## 12-HHTrE

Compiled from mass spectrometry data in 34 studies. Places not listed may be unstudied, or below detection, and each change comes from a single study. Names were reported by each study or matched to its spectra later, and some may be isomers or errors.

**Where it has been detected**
• blood serum (Mus musculus)  10 studies
• blood serum (Homo sapiens)  5 studies
• liver (Mus musculus)  3 studies
• blood serum (Rattus norvegicus)  3 studies
• brain (Mus musculus)  2 studies
• HD11 cells (Gallus gallus)  1 study
• colostrum (Homo sapiens)  1 study
• diabetic foot ulcer (Homo sapiens with Staphylococcus aureus)  1 study
• platelets (Homo sapiens)  1 study
• colorectum (Homo sapiens)  1 study
• pancreas (Homo sapiens)  1 study
• gastrocnemius muscle (Mus musculus)  1 study
• heart (Mus musculus)  1 study
• lung (Mus musculus)  1 study
• blood plasma (Mus musculus)  1 study
• bronchoalveolar lavage fluid (Mus musculus)  1 study
• placenta (Mus musculus)  1 study
• fetal serum (Mus musculus)  1 study
• bronchoalveolar lavage fluid (Mus musculus with Influenza A virus)  1 study
• cerebral cortex (Mus musculus)  1 study
• quadriceps muscle (Mus musculus)  1 study
• jejunum (Sus scrofa)  1 study

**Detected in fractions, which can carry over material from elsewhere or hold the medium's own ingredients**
• platelets, releasate (Homo sapiens)  1 study

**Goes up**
• influenza PR8 infection (day 3) vs PBS mock [bronchoalveolar lavage fluid of C57BL/6 mice]: 2.6× (n=5)
• influenza PR8 infection (day 6) vs PBS mock [bronchoalveolar lavage fluid of C57BL/6 mice]: 5.3× (n=5)
• influenza PR8 infection (day 9) vs PBS mock [bronchoalveolar lavage fluid of C57BL/6 mice]: 2.4× (n=5)
• influenza X31 day 3 vs mock (PBS, day 13) [bronchoalveolar lavage fluid of C57BL/6 mice]: 6.3× (n=4)
• influenza X31 day 5 vs mock (PBS, day 13) [bronchoalveolar lavage fluid of C57BL/6 mice]: 6.8× (n=4)
• influenza X31 day 7 vs mock (PBS, day 13) [bronchoalveolar lavage fluid of C57BL/6 mice]: 3.4× (n=4)
• influenza PR8 day 6 vs mock (PBS, day 13) [bronchoalveolar lavage fluid of C57BL/6 mice]: 4× (n=4); this study has 2 more such comparisons
• high-fat diet vs standard diet, NQO1 transgenic [liver of adult male C57BL/6J mice]: 2.2× (n=5)
• thrombin 1 U/ml (5 min) vs unstimulated [washed platelets isolated from blood of healthy human donors]: 76× (n=5)
• collagen-related peptide 1 µg/ml (5 min) vs unstimulated [washed platelets isolated from blood of healthy human donors]: 17× (n=5)
• collagen-related peptide 5 µg/ml (5 min) vs unstimulated [washed platelets isolated from blood of healthy human donors]: 34× (n=5)
• thrombin 1 U/ml (5 min) vs unstimulated [supernatant (releasate) of washed platelets isolated from blood of healthy human donors]: 100× (n=5); this study has 2 more such comparisons

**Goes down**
• high-fat diet vs standard diet, NQO1 transgenic [blood serum of adult male C57BL/6J mice]: 4× (n=5)
• L. reuteri LR21 treatment vs none, both with LPS [chicken HD11 macrophage cells]: 3× (n=5)